## PE 16:0_20:5

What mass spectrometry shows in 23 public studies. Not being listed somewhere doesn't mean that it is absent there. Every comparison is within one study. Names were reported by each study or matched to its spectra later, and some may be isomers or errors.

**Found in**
* blood plasma (Homo sapiens) — 4 studies
* liver (Mus musculus) — 4 studies
* blood serum (Homo sapiens) — 2 studies
* liver (Aquarana catesbeiana) — 1 study
* coelomic fluid (Azumapecten farreri) — 1 study
* liver (Canis lupus familiaris) — 1 study
* lung (Canis lupus familiaris) — 1 study
* lung (Canis lupus familiaris with Toxocara canis) — 1 study
* kidney marrow (Danio rerio) — 1 study
* blood (Homo sapiens) — 1 study
* HEK293T cells (Homo sapiens) — 1 study
* colorectal tumor (Homo sapiens) — 1 study
* breast cancer cell lines (Homo sapiens) — 1 study
* skin wound (Mus musculus) — 1 study
* colon (Mus musculus) — 1 study
* milk (Mus musculus) — 1 study
* kidney (Mus musculus) — 1 study

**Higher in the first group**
* serum of adult COVID-19 patients without major comorbidities | critical vs asymptomatic COVID-19 | 1.9-fold (n=5)
* serum of adult COVID-19 patients without major comorbidities | fatal vs asymptomatic COVID-19 | 4.5-fold (n=16)
* liver of female mice fed a high-fat, high-fructose, cholesterol-rich diet | hepatocyte PGC-1α4 overexpression vs Alb-Cre control, females on MASLD diet | 4-fold (n=10)
* liver of male mice fed a high-fat, high-fructose, cholesterol-rich diet | hepatocyte PGC-1α4 overexpression vs Alb-Cre control, males on MASLD diet | 2.7-fold (n=11)

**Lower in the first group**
* kidneys of male C57BL/6J mice | ischemia-reperfusion injury (45 days) vs uninjured, young mice | 1.8-fold (n=3)
* kidneys of male C57BL/6J mice | ischemia-reperfusion injury (45 days) vs uninjured, aged mice | 2.1-fold (n=3)
* kidneys of 8-month-old female C57BL/6J mice | high-fat diet vs normal control chow | 7.7-fold (n=3)